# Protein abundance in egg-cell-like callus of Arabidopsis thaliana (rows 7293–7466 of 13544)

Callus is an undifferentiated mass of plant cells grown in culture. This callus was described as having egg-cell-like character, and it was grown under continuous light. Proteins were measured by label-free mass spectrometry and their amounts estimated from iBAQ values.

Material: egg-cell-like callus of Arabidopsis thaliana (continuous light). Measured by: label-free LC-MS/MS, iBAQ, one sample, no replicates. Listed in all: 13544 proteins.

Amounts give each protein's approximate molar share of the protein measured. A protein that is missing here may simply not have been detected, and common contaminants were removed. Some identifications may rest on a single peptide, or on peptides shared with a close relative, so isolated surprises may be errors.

{"rank": 7293, "symbol": "At3g59390", "accession": "AT3G59390", "description": "SREBP regulating gene protein", "amount (ppm)": 6}
{"rank": 7294, "symbol": "At5g16010", "accession": "AT5G16010", "description": "3-oxo-5-alpha-steroid 4-dehydrogenase family protein", "amount (ppm)": 6}
{"rank": 7295, "symbol": "At5g46030", "accession": "Q8LEF3", "description": "Transcription elongation factor 1 homolog", "amount (ppm)": 6}
{"rank": 7296, "symbol": "At1g61690", "accession": "AT1G61690", "description": "At1g61690", "amount (ppm)": 6}
{"rank": 7297, "symbol": "MUB4", "accession": "Q9LSD8", "description": "Membrane-anchored ubiquitin-fold protein 4", "amount (ppm)": 6}
{"rank": 7298, "symbol": "SGR6", "accession": "F4IP13", "description": "Protein SHOOT GRAVITROPISM 6", "amount (ppm)": 6}
{"rank": 7299, "symbol": "At5g16940", "accession": "AT5G16940", "description": "Carbon-sulfur lyase", "amount (ppm)": 6}
{"rank": 7300, "symbol": "TRFL5", "accession": "AT1G15720", "description": "", "amount (ppm)": 6}
{"rank": 7301, "symbol": "At5g10630", "accession": "AT5G10630", "description": "Uncharacterized protein At5g10630", "amount (ppm)": 6}
{"rank": 7302, "symbol": "AT5G04480", "accession": "AT5G04480", "description": "", "amount (ppm)": 6}
{"rank": 7303, "symbol": "At5g01120", "accession": "AT5G01120", "description": "Uncharacterized protein F7J8_100", "amount (ppm)": 6}
{"rank": 7304, "symbol": "SRF1", "accession": "Q06BH3", "description": "Protein STRUBBELIG-RECEPTOR FAMILY 1", "amount (ppm)": 6}
{"rank": 7305, "symbol": "HVA22C", "accession": "Q9S784", "description": "HVA22-like protein c", "amount (ppm)": 6}
{"rank": 7306, "symbol": "At3g50860", "accession": "Q8VZ37", "description": "AP-3 complex subunit sigma", "amount (ppm)": 6}
{"rank": 7307, "symbol": "ULP1C", "accession": "Q8RWN0", "description": "Ubiquitin-like-specific protease 1C", "amount (ppm)": 6}
{"rank": 7308, "symbol": "At5g09240", "accession": "AT5G09240", "description": "Transcriptional coactivator p15 (PC4) C-terminal domain-containing protein", "amount (ppm)": 6}
{"rank": 7309, "symbol": "At5g09995", "accession": "AT5G09995", "description": "Transmembrane protein", "amount (ppm)": 6}
{"rank": 7310, "symbol": "DGP2", "accession": "O82497", "description": "DAR GTPase 2, mitochondrial", "amount (ppm)": 5.9}
{"rank": 7311, "symbol": "At2g30170", "accession": "O64730", "description": "Probable protein phosphatase 2C 26", "amount (ppm)": 5.9}
{"rank": 7312, "symbol": "AGL18", "accession": "Q9M2K8", "description": "Agamous-like MADS-box protein AGL18", "amount (ppm)": 5.9}
{"rank": 7313, "symbol": "TMN6", "accession": "Q9C720", "description": "Transmembrane 9 superfamily member 6", "amount (ppm)": 5.9}
{"rank": 7314, "symbol": "At3g01690", "accession": "AT3G01690", "description": "(thale cress) hypothetical protein", "amount (ppm)": 5.9}
{"rank": 7315, "symbol": "AT5G43100", "accession": "AT5G43100", "description": "", "amount (ppm)": 5.9}
{"rank": 7316, "symbol": "KIN14S", "accession": "F4K4C5", "description": "Kinesin-like protein KIN-14S", "amount (ppm)": 5.9}
{"rank": 7317, "symbol": "FLOT1", "accession": "Q501E6", "description": "Flotillin-like protein 1", "amount (ppm)": 5.9}
{"rank": 7318, "symbol": "GPL1", "accession": "Q8VYD2", "description": "GLABROUS1 enhancer-binding protein-like 1", "amount (ppm)": 5.9}
{"rank": 7319, "symbol": "EREL1", "accession": "F4JTJ2", "description": "PX domain-containing protein EREL1", "amount (ppm)": 5.9}
{"rank": 7320, "symbol": "LPXD2", "accession": "F4JIP6", "description": "Probable UDP-3-O-acylglucosamine N-acyltransferase 2, mitochondrial", "amount (ppm)": 5.9}
{"rank": 7321, "symbol": "At5g03060", "accession": "AT5G03060", "description": "Striatin-like protein", "amount (ppm)": 5.9}
{"rank": 7322, "symbol": "VPS37-2", "accession": "Q3EBL9", "description": "Vacuolar protein-sorting-associated protein 37 homolog 2", "amount (ppm)": 5.9}
{"rank": 7323, "symbol": "At1g74280", "accession": "AT1G74280", "description": "Alpha/beta-Hydrolases superfamily protein", "amount (ppm)": 5.9}
{"rank": 7324, "symbol": "NAT12", "accession": "Q3E7D0", "description": "Nucleobase-ascorbate transporter 12", "amount (ppm)": 5.9}
{"rank": 7325, "symbol": "At3g21300", "accession": "AT3G21300", "description": "Uncharacterized protein At3g21300", "amount (ppm)": 5.9}
{"rank": 7326, "symbol": "NSL1", "accession": "Q9SGN6", "description": "MACPF domain-containing protein NSL1", "amount (ppm)": 5.9}
{"rank": 7327, "symbol": "At1g32160", "accession": "AT1G32160", "description": "At1g32160/F3C3_6", "amount (ppm)": 5.9}
{"rank": 7328, "symbol": "At4g18230", "accession": "AT4G18230", "description": "UDP-N-acetylglucosamine transferase subunit ALG14", "amount (ppm)": 5.9}
{"rank": 7329, "symbol": "PRA1A3", "accession": "Q8W115", "description": "PRA1 family protein A3", "amount (ppm)": 5.9}
{"rank": 7330, "symbol": "LWD2", "accession": "Q38960", "description": "WD repeat-containing protein LWD2", "amount (ppm)": 5.9}
{"rank": 7331, "symbol": "At4g09830", "accession": "AT4G09830", "description": "Holocarboxylase synthetase", "amount (ppm)": 5.9}
{"rank": 7332, "symbol": "At1g65280", "accession": "AT1G65280", "description": "DNAJ heat shock N-terminal domain-containing protein", "amount (ppm)": 5.9}
{"rank": 7333, "symbol": "At2g13440", "accession": "AT2G13440", "description": "Glucose-inhibited division family A protein", "amount (ppm)": 5.9}
{"rank": 7334, "symbol": "At2g27900", "accession": "AT2G27900", "description": "AT2G27900 protein", "amount (ppm)": 5.9}
{"rank": 7335, "symbol": "At5g22840", "accession": "AT5G22840", "description": "non-specific serine/threonine protein kinase", "amount (ppm)": 5.9}
{"rank": 7336, "symbol": "At4g19190", "accession": "Q8VZ67", "description": "Uncharacterized zinc finger CCHC domain-containing protein At4g19190", "amount (ppm)": 5.9}
{"rank": 7337, "symbol": "At2g21385", "accession": "AT2G21385", "description": "Uncharacterized protein", "amount (ppm)": 5.9}
{"rank": 7338, "symbol": "At1g77060", "accession": "O49290", "description": "Carboxyvinyl-carboxyphosphonate phosphorylmutase, chloroplastic", "amount (ppm)": 5.9}
{"rank": 7339, "symbol": "CYP26-2", "accession": "F4HTT6", "description": "Peptidyl-prolyl cis-trans isomerase CYP26-2, chloroplastic", "amount (ppm)": 5.9}
{"rank": 7340, "symbol": "ACS12", "accession": "Q8GYY0", "description": "Probable aminotransferase ACS12", "amount (ppm)": 5.8}
{"rank": 7341, "symbol": "PMEI6", "accession": "O22244", "description": "Pectinesterase inhibitor 6", "amount (ppm)": 5.8}
{"rank": 7342, "symbol": "CYP72A11", "accession": "Q9LUC9", "description": "Cytochrome P450 72A11", "amount (ppm)": 5.8}
{"rank": 7343, "symbol": "At5g67150", "accession": "AT5G67150", "description": "HXXXD-type acyl-transferase family protein", "amount (ppm)": 5.8}
{"rank": 7344, "symbol": "GDP1", "accession": "Q940M0", "description": "G-patch domain-containing protein 1", "amount (ppm)": 5.8}
{"rank": 7345, "symbol": "At3g14220", "accession": "Q9LJP2", "description": "GDSL esterase/lipase At3g14220", "amount (ppm)": 5.8}
{"rank": 7346, "symbol": "At3g56880", "accession": "AT3G56880", "description": "(thale cress) hypothetical protein", "amount (ppm)": 5.8}
{"rank": 7347, "symbol": "At1g56345", "accession": "Q7XA65", "description": "RNA pseudouridine synthase 1", "amount (ppm)": 5.8}
{"rank": 7348, "symbol": "EMB2217", "accession": "Q9SAK0", "description": "Pentatricopeptide repeat-containing protein At1g79490, mitochondrial", "amount (ppm)": 5.8}
{"rank": 7349, "symbol": "FIM5", "accession": "Q9FKI0", "description": "Fimbrin-5", "amount (ppm)": 5.8}
{"rank": 7350, "symbol": "At4g38480", "accession": "AT4G38480", "description": "Transducin/WD40 repeat-like superfamily protein", "amount (ppm)": 5.8}
{"rank": 7351, "symbol": "GT-2", "accession": "Q39117", "description": "Trihelix transcription factor GT-2", "amount (ppm)": 5.8}
{"rank": 7352, "symbol": "SIC", "accession": "Q9SB47", "description": "Protein SICKLE", "amount (ppm)": 5.8}
{"rank": 7353, "symbol": "At1g47340", "accession": "Q0V7S0", "description": "F-box protein At1g47340", "amount (ppm)": 5.8}
{"rank": 7354, "symbol": "CABIN1", "accession": "F4JV59", "description": "Calcineurin-binding protein 1", "amount (ppm)": 5.8}
{"rank": 7355, "symbol": "At1g61065", "accession": "AT1G61065", "description": "1,3-beta-glucan synthase component (DUF1218)", "amount (ppm)": 5.8}
{"rank": 7356, "symbol": "At3g54040", "accession": "AT3G54040", "description": "PAR1 protein", "amount (ppm)": 5.8}
{"rank": 7357, "symbol": "ALKBH1A", "accession": "Q9SA98", "description": "DNA N(6)-methyladenine demethylase ALKBH1A", "amount (ppm)": 5.8}
{"rank": 7358, "symbol": "AT5G46950", "accession": "AT5G46950", "description": "", "amount (ppm)": 5.8}
{"rank": 7359, "symbol": "At5g37070", "accession": "AT5G37070", "description": "(thale cress) hypothetical protein", "amount (ppm)": 5.8}
{"rank": 7360, "symbol": "At4g20000", "accession": "AT4G20000", "description": "At4g20000", "amount (ppm)": 5.8}
{"rank": 7361, "symbol": "WNK6", "accession": "Q8S8Y8", "description": "Probable serine/threonine-protein kinase WNK6", "amount (ppm)": 5.8}
{"rank": 7362, "symbol": "PBL21", "accession": "Q9LDZ5", "description": "Probable serine/threonine-protein kinase PBL21", "amount (ppm)": 5.8}
{"rank": 7363, "symbol": "At4g30900", "accession": "AT4G30900", "description": "Endonuclease/exonuclease/phosphatase domain-containing protein", "amount (ppm)": 5.8}
{"rank": 7364, "symbol": "At4g39675", "accession": "AT4G39675", "description": "Uncharacterized protein", "amount (ppm)": 5.8}
{"rank": 7365, "symbol": "UPL4", "accession": "Q9LYZ7", "description": "E3 ubiquitin-protein ligase UPL4", "amount (ppm)": 5.8}
{"rank": 7366, "symbol": "At1g69030", "accession": "AT1G69030", "description": "BSD domain-containing protein", "amount (ppm)": 5.8}
{"rank": 7367, "symbol": "At1g03530", "accession": "AT1G03530", "description": "H/ACA ribonucleoprotein complex non-core subunit NAF1", "amount (ppm)": 5.8}
{"rank": 7368, "symbol": "GONST3", "accession": "Q9S845", "description": "GDP-mannose transporter GONST3", "amount (ppm)": 5.8}
{"rank": 7369, "symbol": "At2g35410", "accession": "AT2G35410", "description": "Putative chloroplast RNA binding protein", "amount (ppm)": 5.8}
{"rank": 7370, "symbol": "IF3-2", "accession": "O82234", "description": "Translation initiation factor IF3-2, chloroplastic", "amount (ppm)": 5.8}
{"rank": 7371, "symbol": "At5g58920", "accession": "AT5G58920", "description": "Homeobox prospero protein", "amount (ppm)": 5.7}
{"rank": 7372, "symbol": "IPI:F1", "accession": "IPI:F1", "description": "", "amount (ppm)": 5.7}
{"rank": 7373, "symbol": "PUMPKIN", "accession": "Q9LSA9", "description": "Uridylate kinase PUMPKIN, chloroplastic", "amount (ppm)": 5.7}
{"rank": 7374, "symbol": "NCS6", "accession": "O64862", "description": "Cytoplasmic tRNA 2-thiolation protein 1", "amount (ppm)": 5.7}
{"rank": 7375, "symbol": "SBE3", "accession": "D2WL32", "description": "1,4-alpha-glucan-branching enzyme 3, chloroplastic/amyloplastic", "amount (ppm)": 5.7}
{"rank": 7376, "symbol": "At5g57910", "accession": "AT5G57910", "description": "(thale cress) hypothetical protein", "amount (ppm)": 5.7}
{"rank": 7377, "symbol": "WOX13", "accession": "O81788", "description": "WUSCHEL-related homeobox 13", "amount (ppm)": 5.7}
{"rank": 7378, "symbol": "ACL5", "accession": "Q9S7X6", "description": "Thermospermine synthase ACAULIS5", "amount (ppm)": 5.7}
{"rank": 7379, "symbol": "At4g30780", "accession": "AT4G30780", "description": "ATP-dependent DNA helicase", "amount (ppm)": 5.7}
{"rank": 7380, "symbol": "At4g08510", "accession": "AT4G08510", "description": "Mediator of RNA polymerase II transcription subunit-like protein", "amount (ppm)": 5.7}
{"rank": 7381, "symbol": "PEX19-1", "accession": "Q9SRQ3", "description": "Peroxisome biogenesis protein 19-1", "amount (ppm)": 5.7}
{"rank": 7382, "symbol": "LRK10L-2.6", "accession": "D7SFH9", "description": "Protein SUPPRESSOR OF NPR1-1 CONSTITUTIVE 4", "amount (ppm)": 5.7}
{"rank": 7383, "symbol": "At5g11600", "accession": "AT5G11600", "description": "Uncharacterized protein At5g11600", "amount (ppm)": 5.7}
{"rank": 7384, "symbol": "UGT85A2", "accession": "Q9ZWJ3", "description": "UDP-glycosyltransferase 85A2", "amount (ppm)": 5.7}
{"rank": 7385, "symbol": "UROS", "accession": "O48721", "description": "Uroporphyrinogen-III synthase, chloroplastic", "amount (ppm)": 5.7}
{"rank": 7386, "symbol": "SRF3", "accession": "Q6R2K3", "description": "Protein STRUBBELIG-RECEPTOR FAMILY 3", "amount (ppm)": 5.7}
{"rank": 7387, "symbol": "At5g57000", "accession": "AT5G57000", "description": "Uncharacterized protein At5g57000", "amount (ppm)": 5.7}
{"rank": 7388, "symbol": "NFYA1", "accession": "Q9LXV5", "description": "Nuclear transcription factor Y subunit A-1", "amount (ppm)": 5.7}
{"rank": 7389, "symbol": "At5g59700", "accession": "Q9FN92", "description": "Probable receptor-like protein kinase At5g59700", "amount (ppm)": 5.7}
{"rank": 7390, "symbol": "CAN2", "accession": "F4IH31", "description": "Staphylococcal-like nuclease CAN2", "amount (ppm)": 5.7}
{"rank": 7391, "symbol": "At1g16810", "accession": "AT1G16810", "description": "(thale cress) hypothetical protein", "amount (ppm)": 5.7}
{"rank": 7392, "symbol": "BXL2", "accession": "Q94KD8", "description": "Probable beta-D-xylosidase 2", "amount (ppm)": 5.7}
{"rank": 7393, "symbol": "GRXC5", "accession": "Q8GWS0", "description": "Glutaredoxin-C5, chloroplastic", "amount (ppm)": 5.7}
{"rank": 7394, "symbol": "EDS1", "accession": "Q9SU72", "description": "Protein EDS1", "amount (ppm)": 5.7}
{"rank": 7395, "symbol": "At1g55880", "accession": "AT1G55880", "description": "cysteine synthase", "amount (ppm)": 5.7}
{"rank": 7396, "symbol": "BHLH154", "accession": "Q7XJU1", "description": "Transcription factor bHLH154", "amount (ppm)": 5.7}
{"rank": 7397, "symbol": "At1g75220", "accession": "Q9FRL3", "description": "Sugar transporter ERD6-like 6", "amount (ppm)": 5.7}
{"rank": 7398, "symbol": "SCL13", "accession": "Q9M0M5", "description": "Scarecrow-like protein 13", "amount (ppm)": 5.7}
{"rank": 7399, "symbol": "APR2", "accession": "P92981", "description": "5'-adenylylsulfate reductase 2, chloroplastic", "amount (ppm)": 5.7}
{"rank": 7400, "symbol": "At2g16960", "accession": "AT2G16960", "description": "ARM repeat superfamily protein", "amount (ppm)": 5.7}
{"rank": 7401, "symbol": "ZHD1", "accession": "Q9FKP8", "description": "Zinc-finger homeodomain protein 1", "amount (ppm)": 5.7}
{"rank": 7402, "symbol": "At1g31450", "accession": "AT1G31450", "description": "Aspartyl protease family protein", "amount (ppm)": 5.6}
{"rank": 7403, "symbol": "At3g32040", "accession": "Q9LHR4", "description": "Geranylgeranyl pyrophosphate synthase 12, chloroplastic", "amount (ppm)": 5.6}
{"rank": 7404, "symbol": "SAG101", "accession": "Q4F883", "description": "Senescence-associated carboxylesterase 101", "amount (ppm)": 5.6}
{"rank": 7405, "symbol": "At4g30820", "accession": "AT4G30820", "description": "Cyclin-dependent kinase-activating kinase assembly factor-related / CDK-activating kinase assembly factor-like protein", "amount (ppm)": 5.6}
{"rank": 7406, "symbol": "STL2", "accession": "Q9SCN0", "description": "Probable glycosyltransferase STELLO2", "amount (ppm)": 5.6}
{"rank": 7407, "symbol": "PCMP-H59", "accession": "Q9FI49", "description": "Pentatricopeptide repeat-containing protein At5g50990", "amount (ppm)": 5.6}
{"rank": 7408, "symbol": "RS31A", "accession": "Q9ZPX8", "description": "Serine/arginine-rich splicing factor RS31A", "amount (ppm)": 5.6}
{"rank": 7409, "symbol": "VDE1", "accession": "Q39249", "description": "Violaxanthin de-epoxidase, chloroplastic", "amount (ppm)": 5.6}
{"rank": 7410, "symbol": "At4g14740", "accession": "AT4G14740", "description": "(thale cress) hypothetical protein", "amount (ppm)": 5.6}
{"rank": 7411, "symbol": "NPC1", "accession": "Q8L7Y9", "description": "Non-specific phospholipase C1", "amount (ppm)": 5.6}
{"rank": 7412, "symbol": "TPK2", "accession": "F4IV16", "description": "Thiamine pyrophosphokinase 2", "amount (ppm)": 5.6}
{"rank": 7413, "symbol": "IQD24", "accession": "Q9LYP2", "description": "Protein IQ-DOMAIN 24", "amount (ppm)": 5.6}
{"rank": 7414, "symbol": "RTNLB6", "accession": "Q6DBN4", "description": "Reticulon-like protein B6", "amount (ppm)": 5.6}
{"rank": 7415, "symbol": "NPY5", "accession": "Q0WL52", "description": "Phototropic-responsive NPH3 family protein NPY5", "amount (ppm)": 5.6}
{"rank": 7416, "symbol": "At2g36430", "accession": "AT2G36430", "description": "(thale cress) hypothetical protein", "amount (ppm)": 5.6}
{"rank": 7417, "symbol": "APSR1", "accession": "A0A178VBJ0", "description": "Protein ALTERED PHOSPHATE STARVATION RESPONSE 1", "amount (ppm)": 5.6}
{"rank": 7418, "symbol": "GBF4", "accession": "P42777", "description": "G-box-binding factor 4", "amount (ppm)": 5.6}
{"rank": 7419, "symbol": "COPT5", "accession": "Q93VM8", "description": "Copper transporter 5", "amount (ppm)": 5.6}
{"rank": 7420, "symbol": "IPT9", "accession": "Q9C5J6", "description": "tRNA dimethylallyltransferase 9", "amount (ppm)": 5.6}
{"rank": 7421, "symbol": "MTERF8", "accession": "Q9FK23", "description": "Transcription termination factor MTERF8, chloroplastic", "amount (ppm)": 5.6}
{"rank": 7422, "symbol": "At3g14910", "accession": "AT3G14910", "description": "At3g14910", "amount (ppm)": 5.6}
{"rank": 7423, "symbol": "At4g31440", "accession": "AT4G31440", "description": "Transcriptional regulator of RNA polII, SAGA, subunit", "amount (ppm)": 5.6}
{"rank": 7424, "symbol": "At4g20720", "accession": "AT4G20720", "description": "GD3B", "amount (ppm)": 5.6}
{"rank": 7425, "symbol": "At5g46850", "accession": "AT5G46850", "description": "Phosphatidylinositol-glycan biosynthesis class X-like protein", "amount (ppm)": 5.6}
{"rank": 7426, "symbol": "UREG", "accession": "O64700", "description": "Urease accessory protein G", "amount (ppm)": 5.6}
{"rank": 7427, "symbol": "At4g33440", "accession": "AT4G33440", "description": "Pectin lyase-like superfamily protein", "amount (ppm)": 5.6}
{"rank": 7428, "symbol": "At1g06470", "accession": "Q8H184", "description": "Probable sugar phosphate/phosphate translocator At1g06470", "amount (ppm)": 5.6}
{"rank": 7429, "symbol": "At5g11730", "accession": "AT5G11730", "description": "At5g11730", "amount (ppm)": 5.6}
{"rank": 7430, "symbol": "NIFU3", "accession": "Q84RQ7", "description": "NifU-like protein 3, chloroplastic", "amount (ppm)": 5.6}
{"rank": 7431, "symbol": "ATG18B", "accession": "Q8H1Q8", "description": "Autophagy-related protein 18b", "amount (ppm)": 5.6}
{"rank": 7432, "symbol": "STR6", "accession": "Q94AC1", "description": "Rhodanese-like domain-containing protein 6", "amount (ppm)": 5.6}
{"rank": 7433, "symbol": "At5g22620", "accession": "Q9FNJ9", "description": "Probable 2-carboxy-D-arabinitol-1-phosphatase", "amount (ppm)": 5.6}
{"rank": 7434, "symbol": "TADA", "accession": "Q9S7I0", "description": "tRNA(adenine(34)) deaminase, chloroplastic", "amount (ppm)": 5.6}
{"rank": 7435, "symbol": "DTX54", "accession": "Q9LE20", "description": "Protein DETOXIFICATION 54", "amount (ppm)": 5.5}
{"rank": 7436, "symbol": "XI-E", "accession": "F4HWY6", "description": "Myosin-11", "amount (ppm)": 5.5}
{"rank": 7437, "symbol": "At1g14340", "accession": "AT1G14340", "description": "(thale cress) hypothetical protein", "amount (ppm)": 5.5}
{"rank": 7438, "symbol": "At4g07950", "accession": "AT4G07950", "description": "DNA-directed RNA polymerase subunit", "amount (ppm)": 5.5}
{"rank": 7439, "symbol": "At4g31080", "accession": "AT4G31080", "description": "Lunapark zinc ribbon domain-containing protein", "amount (ppm)": 5.5}
{"rank": 7440, "symbol": "At5g08630", "accession": "AT5G08630", "description": "Uncharacterized protein At5g08630", "amount (ppm)": 5.5}
{"rank": 7441, "symbol": "At5g24810", "accession": "AT5G24810", "description": "ABC1 family protein", "amount (ppm)": 5.5}
{"rank": 7442, "symbol": "At1g52420", "accession": "AT1G52420", "description": "(thale cress) hypothetical protein", "amount (ppm)": 5.5}
{"rank": 7443, "symbol": "At1g51300", "accession": "AT1G51300", "description": "Alpha/beta-Hydrolases superfamily protein", "amount (ppm)": 5.5}
{"rank": 7444, "symbol": "THA1", "accession": "Q8RXU4", "description": "Low-specificity L-threonine aldolase 1", "amount (ppm)": 5.5}
{"rank": 7445, "symbol": "EDA35", "accession": "AT4G05440", "description": "", "amount (ppm)": 5.5}
{"rank": 7446, "symbol": "ATRX", "accession": "F4HW51", "description": "Protein CHROMATIN REMODELING 20", "amount (ppm)": 5.5}
{"rank": 7447, "symbol": "CRCK3", "accession": "Q9ASQ5", "description": "Calmodulin-binding receptor-like cytoplasmic kinase 3", "amount (ppm)": 5.5}
{"rank": 7448, "symbol": "At5g07870", "accession": "AT5G07870", "description": "HXXXD-type acyl-transferase family protein", "amount (ppm)": 5.5}
{"rank": 7449, "symbol": "NRAMP4", "accession": "Q9FN18", "description": "Metal transporter Nramp4", "amount (ppm)": 5.5}
{"rank": 7450, "symbol": "PANK1", "accession": "O80765", "description": "Pantothenate kinase 1", "amount (ppm)": 5.5}
{"rank": 7451, "symbol": "PSI1", "accession": "Q9XID5", "description": "Protein PSK SIMULATOR 1", "amount (ppm)": 5.5}
{"rank": 7452, "symbol": "At5g26800", "accession": "AT5G26800", "description": "At5g26800", "amount (ppm)": 5.5}
{"rank": 7453, "symbol": "At2g03980", "accession": "Q9SIF5", "description": "GDSL esterase/lipase At2g03980", "amount (ppm)": 5.5}
{"rank": 7454, "symbol": "XLG1", "accession": "O80462", "description": "Extra-large guanine nucleotide-binding protein 1", "amount (ppm)": 5.5}
{"rank": 7455, "symbol": "At1g70280", "accession": "AT1G70280", "description": "NHL domain-containing protein", "amount (ppm)": 5.5}
{"rank": 7456, "symbol": "At4g33180", "accession": "AT4G33180", "description": "Alpha/beta-Hydrolases superfamily protein", "amount (ppm)": 5.5}
{"rank": 7457, "symbol": "At2g44970", "accession": "AT2G44970", "description": "Uncharacterized protein At2g44970", "amount (ppm)": 5.5}
{"rank": 7458, "symbol": "At4g03200", "accession": "AT4G03200", "description": "Uncharacterized protein At4g03200", "amount (ppm)": 5.5}
{"rank": 7459, "symbol": "At5g03970", "accession": "Q94A64", "description": "F-box protein At5g03970", "amount (ppm)": 5.5}
{"rank": 7460, "symbol": "At3g62450", "accession": "AT3G62450", "description": "(thale cress) hypothetical protein", "amount (ppm)": 5.5}
{"rank": 7461, "symbol": "ABCB24", "accession": "Q9M0G9", "description": "ABC transporter B family member 24, mitochondrial", "amount (ppm)": 5.5}
{"rank": 7462, "symbol": "At1g08760", "accession": "AT1G08760", "description": "Uncharacterized protein", "amount (ppm)": 5.5}
{"rank": 7463, "symbol": "At1g27750", "accession": "AT1G27750", "description": "Ubiquitin system component Cue protein", "amount (ppm)": 5.5}
{"rank": 7464, "symbol": "WRKY18", "accession": "Q9C5T4", "description": "WRKY transcription factor 18", "amount (ppm)": 5.5}
{"rank": 7465, "symbol": "At3g24180", "accession": "AT3G24180", "description": "Non-lysosomal glucosylceramidase", "amount (ppm)": 5.4}
{"rank": 7466, "symbol": "STR17", "accession": "F4IPI4", "description": "Rhodanese-like domain-containing protein 17", "amount (ppm)": 5.4}